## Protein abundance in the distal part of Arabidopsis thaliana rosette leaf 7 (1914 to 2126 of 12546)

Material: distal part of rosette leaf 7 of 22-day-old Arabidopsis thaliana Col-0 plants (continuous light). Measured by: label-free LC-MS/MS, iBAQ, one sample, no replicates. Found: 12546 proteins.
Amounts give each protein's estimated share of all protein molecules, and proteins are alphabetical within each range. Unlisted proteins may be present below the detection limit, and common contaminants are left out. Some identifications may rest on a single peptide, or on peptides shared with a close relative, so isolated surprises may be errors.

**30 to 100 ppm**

| gene | protein |
| --- | --- |
| 4CLL7 | 4-coumarate--CoA ligase-like 7 |
| AARE | Acylamino-acid-releasing enzyme |
| ABC1K8 | Protein ACTIVITY OF BC1 COMPLEX KINASE 8, chloroplastic |
| ABCF4 | ABC transporter F family member 4 |
| ACA4 | Calcium-transporting ATPase 4, plasma membrane-type |
| ACLA-1 | ATP-citrate synthase alpha chain protein 1 |
| AGP31 | Non-classical arabinogalactan protein 31 |
| AGT2 | Alanine--glyoxylate aminotransferase 2 homolog 1, mitochondrial |
| AK2 | Aspartokinase 2, chloroplastic |
| ALPHAC-AD | AP-2 complex subunit alpha-2 |
| ALT3 | Acyl-acyl carrier protein thioesterase ATL3, chloroplastic |
| APR3 | 5'-adenylylsulfate reductase 3, chloroplastic |
| ARF3 | ADP-ribosylation factor 3 |
| AS1 | Transcription factor AS1 |
| At1g14450 | NADH dehydrogenase [ubiquinone] 1 beta subcomplex subunit 3-B |
| AT1G20220 |  |
| At1g21065 | Uncharacterized protein At1g21065 |
| At1g26550 | Peptidyl-prolyl cis-trans isomerase |
| At1g33600 | Leucine-rich repeat (LRR) family protein |
| At1g33810 | Uncharacterized protein |
| At1g52730 | Serine-threonine kinase receptor-associated protein |
| At1g62150 | Mitochondrial transcription termination factor family protein |
| At1g65820 | Glutathione S-transferase 3, mitochondrial |
| At1g68300 | (thale cress) hypothetical protein |
| At1g71840 | Transducin family protein / WD-40 repeat family protein |
| At1g71950 | Inhibitor I9 domain-containing protein |
| At1g72640 | At1g72640 |
| At1g73110 | Ribulose bisphosphate carboxylase/oxygenase activase, chloroplastic |
| At2g03980 | GDSL esterase/lipase At2g03980 |
| At2g20490 | H/ACA ribonucleoprotein complex subunit 3-like protein |
| At2g28790 | Pathogenesis-related thaumatin superfamily protein |
| At2g33220 | NADH dehydrogenase [ubiquinone] 1 alpha subcomplex subunit 13-B |
| At2g34040 | Apoptosis inhibitory protein 5 (API5) |
| At2g35010 | Thioredoxin O1, mitochondrial |
| At2g35040 | MGS-like domain-containing protein |
| At2g40600 | Appr-1-p processing enzyme family protein |
| At2g43590 | Endochitinase At2g43590 |
| At3g02760 | Histidine--tRNA ligase, cytoplasmic |
| At3g05950 | Germin-like protein subfamily 1 member 7 |
| At3g09580 | (thale cress) hypothetical protein |
| At3g11400 | Eukaryotic translation initiation factor 3 subunit like protein |
| At3g11800 | (thale cress) hypothetical protein |
| At3g12050 | Uncharacterized protein At3g12050 |
| At3g19010 | Fe2OG dioxygenase domain-containing protein |
| At3g27570 | AT3g27570/MMJ24_12 |
| At3g43540 | Initiation factor 4F subunit (DUF1350) |
| At3g61260 | Uncharacterized protein At3g61260 |
| AT4G16060 |  |
| At4g29480 | (thale cress) hypothetical protein |
| At4g29680 | Alkaline-phosphatase-like family protein |
| AT4G30996 |  |
| At4g33360 | Uncharacterized protein At4g33360 |
| At4g37550 | Acetamidase/Formamidase family protein |
| At4g38225 | Glycerol kinase |
| AT4G38810 |  |
| At5g08100 | Isoaspartyl peptidase/L-asparaginase 1 |
| At5g11560 | ER membrane protein complex subunit 1 |
| At5g12110 | Elongation factor 1-beta 1 |
| At5g15320 | ATP synthase E chain |
| At5g16590 | Probable inactive receptor kinase At5g16590 |
| At5g16810 | Protein kinase domain-containing protein |
| At5g17670 | GPI inositol-deacylase |
| At5g22880 | Histone H2B.10 |
| At5g23890 | AT5G23890 protein |
| AT5G36210 |  |
| At5g38520 | AB hydrolase-1 domain-containing protein |
| At5g42850 | Thioredoxin-like protein Clot |
| AT5G43960 |  |
| At5g51010 | Rubredoxin-like superfamily protein |
| At5g55450 | (thale cress) hypothetical protein |
| At5g61510 | Probable quinone oxidoreductase |
| At5g64380 | fructose-bisphosphatase |
| BGAL6 | Beta-galactosidase 6 |
| BXL7 | Probable beta-D-xylosidase 7 |
| CAD5 | Cinnamyl alcohol dehydrogenase 5 |
| CAS1 | Cycloartenol synthase |
| CAT1 | Catalase-1 |
| CCD4 | Probable carotenoid cleavage dioxygenase 4, chloroplastic |
| CDKA-1 | Cyclin-dependent kinase A-1 |
| CHI1 | Chalcone--flavanone isomerase 1 |
| CHY1 | 3-hydroxyisobutyryl-CoA hydrolase 1 |
| CIP1 | COP1-interactive protein 1 |
| CLMP1 | Protein CLMP1 |
| CSN5A | COP9 signalosome complex subunit 5a |
| CSP1 | Cold shock protein 1 |
| CYP18-2 | Peptidyl-prolyl cis-trans isomerase CYP18-2 |
| CYP71B7 | Cytochrome P450 71B7 |
| CYP97A3 | Protein LUTEIN DEFICIENT 5, chloroplastic |
| CYP97C1 | Carotene epsilon-monooxygenase, chloroplastic |
| CYSD2 | Bifunctional L-3-cyanoalanine synthase/cysteine synthase D2 |
| DEGP5 | Protease Do-like 5, chloroplastic |
| DRP1C | Phragmoplastin DRP1C |
| DRT102 | DNA damage-repair/toleration protein DRT102 |
| EGY1 | Probable zinc metalloprotease EGY1, chloroplastic |
| ELF5A-3 | Eukaryotic translation initiation factor 5A-3 |
| EXLB1 | Expansin-like B1 |
| FKBP16-1 | Peptidyl-prolyl cis-trans isomerase FKBP16-1, chloroplastic |
| FKBP18 | Peptidyl-prolyl cis-trans isomerase FKBP18, chloroplastic |
| FKBP20-2 | Peptidyl-prolyl cis-trans isomerase FKBP20-2, chloroplastic |
| FLAP1 | FLUCTUATING-LIGHT-ACCLIMATION protein 1, chloroplastic |
| FLR1 | Leucine-rich repeat protein FLOR 1 |
| FMT | Clustered mitochondria protein |
| FPS1 | Farnesyl pyrophosphate synthase 1, mitochondrial |
| GAPC2 | Glyceraldehyde-3-phosphate dehydrogenase GAPC2, cytosolic |
| GDH2 | Glutamate dehydrogenase 2 |
| GER2 | Putative GDP-L-fucose synthase 2 |
| GHS1 |  |
| GRF8 | 14-3-3-like protein G-BOX factor 14 kappa |
| GSTT1 | Glutathione S-transferase T1 |
| GSTU17 | Glutathione S-transferase U17 |
| GYRA | DNA gyrase subunit A, chloroplastic/mitochondrial |
| HCF173 | Protein HIGH CHLOROPHYLL FLUORESCENCE PHENOTYPE 173, chloroplastic |
| HEXO1 | Beta-hexosaminidase 1 |
| HISN2 | Histidine biosynthesis bifunctional protein hisIE, chloroplastic |
| HOP1 | Hsp70-Hsp90 organizing protein 1 |
| HOZ | Non-canonical heme oxygenase HOZ, chloroplastic |
| HSP90-6 | Heat shock protein 90-6, mitochondrial |
| ILL4 | IAA-amino acid hydrolase ILR1-like 4 |
| IMDH3 | 3-isopropylmalate dehydrogenase 3, chloroplastic |
| IPMS1 | 2-isopropylmalate synthase 1, chloroplastic |
| KIN14A | Kinesin-like protein KIN-14A |
| LACS6 | Long chain acyl-CoA synthetase 6, peroxisomal |
| LECRK41 | L-type lectin-domain containing receptor kinase IV.1 |
| LHCA5 | Photosystem I chlorophyll a/b-binding protein 5, chloroplastic |
| LHCA6 | Photosystem I chlorophyll a/b-binding protein 6, chloroplastic |
| LOG8 | Cytokinin riboside 5'-monophosphate phosphoribohydrolase LOG8 |
| LSF1 | Phosphoglucan phosphatase LSF1, chloroplastic |
| LSMT-L | [Fructose-bisphosphate aldolase]-lysine N-methyltransferase, chloroplastic |
| LTPG13 | Non-specific lipid transfer protein GPI-anchored 13 |
| LTPG31 | Non-specific lipid transfer protein GPI-anchored 31 |
| MAP1D | Methionine aminopeptidase 1D, chloroplastic/mitochondrial |
| MBD10 | Methyl-CpG-binding domain-containing protein 10 |
| MES10 | Methylesterase 10 |
| MFP2 | Peroxisomal fatty acid beta-oxidation multifunctional protein MFP2 |
| Mge2 | GrpE protein homolog 2, mitochondrial |
| MIC10 | MICOS complex subunit MIC10 |
| MIC60 | MICOS complex subunit MIC60, mitochondrial |
| MKK2 | Mitogen-activated protein kinase kinase 2 |
| MORF5 | Multiple organellar RNA editing factor 5, chloroplastic/mitochondrial |
| MPK4 | Mitogen-activated protein kinase 4 |
| MRF3 | MA3 DOMAIN-CONTAINING TRANSLATION REGULATORY FACTOR 3 |
| NAP1;3 | Nucleosome assembly protein 1;3 |
| NEET | CDGSH iron-sulfur domain-containing protein NEET |
| NHL1 | NDR1/HIN1-like protein 1 |
| NSP5 | Thiohydroximate-O-sulfate sulfur/sulfate-lyase (nitrile-forming) NSP5 |
| NUCL1 | Nucleolin 1 |
| NUCL2 | Nucleolin 2 |
| NUDT3 | Nudix hydrolase 3 |
| OEP64 | Outer envelope protein 64, chloroplastic |
| OST1A | Dolichyl-diphosphooligosaccharide--protein glycosyltransferase subunit 1A |
| OST3B | Probable dolichyl-diphosphooligosaccharide--protein glycosyltransferase subunit 3B |
| OTU2 | OVARIAN TUMOR DOMAIN-containing deubiquitinating enzyme 2 |
| OVA1 | Methionine--tRNA ligase, chloroplastic/mitochondrial |
| OVA7 | Serine--tRNA ligase, chloroplastic/mitochondrial |
| OVA9 | Glutamine--tRNA ligase, cytoplasmic |
| PAP2 | Probable plastid-lipid-associated protein 2, chloroplastic |
| PAT | Bifunctional aspartate aminotransferase and glutamate/aspartate-prephenate aminotransferase |
| PFK3 | ATP-dependent 6-phosphofructokinase 3 |
| PFP-BETA2 | Pyrophosphate--fructose 6-phosphate 1-phosphotransferase subunit beta 2 |
| PGDH3 | D-3-phosphoglycerate dehydrogenase 3, chloroplastic |
| PLSP1 | Chloroplast processing peptidase |
| PME18 | Pectinesterase/pectinesterase inhibitor 18 |
| PME44 | Probable pectinesterase/pectinesterase inhibitor 44 |
| PNSL2 | Photosynthetic NDH subunit of lumenal location 2, chloroplastic |
| PP2AA2 | Serine/threonine-protein phosphatase 2A 65 kDa regulatory subunit A beta isoform |
| PPOX2 | Protoporphyrinogen oxidase 2, chloroplastic/mitochondrial |
| PRA1B1 | PRA1 family protein B1 |
| PRP19A | Pre-mRNA-processing factor 19 homolog 1 |
| PSL4 | Glucosidase 2 subunit beta |
| PSL5 | Probable glucan 1,3-alpha-glucosidase |
| PSP | Phosphoserine phosphatase, chloroplastic |
| PUR5 | Phosphoribosylformylglycinamidine cyclo-ligase, chloroplastic |
| PVA11 | Vesicle-associated protein 1-1 |
| PXM16 | Insulin-degrading enzyme-like 1, peroxisomal |
| RABF1 | Ras-related protein RABF1 |
| RANGAP1 | RAN GTPase-activating protein 1 |
| RBP45A | Polyadenylate-binding protein RBP45A |
| RE | Protein RETICULATA, chloroplastic |
| RFNR1 | Ferredoxin--NADP reductase, root isozyme 1, chloroplastic |
| RGP1 | UDP-arabinopyranose mutase 1 |
| RGP5 | Probable UDP-arabinopyranose mutase 5 |
| RPL35 | Large ribosomal subunit protein bL35c |
| RPS25B | Small ribosomal subunit protein eS25y |
| RPT2 | Root phototropism protein 2 |
| RSZ21 | Serine/arginine-rich splicing factor RSZ21 |
| SDR | Tropinone reductase homolog At2g29360 |
| SEOB | Protein SIEVE ELEMENT OCCLUSION B |
| SHM2 | Serine hydroxymethyltransferase 2, mitochondrial |
| SKP1A | SKP1-like protein 1A |
| SLP1 | Shewanella-like protein phosphatase 1 |
| SSL4 | Protein STRICTOSIDINE SYNTHASE-LIKE 4 |
| STN8 | Serine/threonine-protein kinase STN8, chloroplastic |
| STR2 | Thiosulfate/3-mercaptopyruvate sulfurtransferase 2 |
| SYP121 | Syntaxin-121 |
| TAT | Tyrosine aminotransferase |
| TATB | Sec-independent protein translocase protein TATB, chloroplastic |
| TIC100 | Protein TIC 100 |
| TIC214 | Protein TIC 214 |
| TMN1 | Transmembrane 9 superfamily member 1 |
| TOC34 | Translocase of chloroplast 34, chloroplastic |
| TUBB9 | Tubulin beta-9 chain |
| U2A' | U2 small nuclear ribonucleoprotein A' |
| U2AF35A | Splicing factor U2af small subunit A |
| UBP12 | Ubiquitin C-terminal hydrolase 12 |
| UCH3 | Ubiquitin carboxyl-terminal hydrolase 3 |
| UGE1 | Bifunctional UDP-glucose 4-epimerase and UDP-xylose 4-epimerase 1 |
| UGT71B1 | UDP-glycosyltransferase 71B1 |
| UREG | Urease accessory protein G |
| VAMP713 | Vesicle-associated membrane protein 713 |
| VHA-c''1 | V-type proton ATPase subunit c''1 |
| VIK | Serine/threonine-protein kinase VIK |
| VLN3 | Villin-3 |
| WHY1 | Single-stranded DNA-binding protein WHY1, chloroplastic |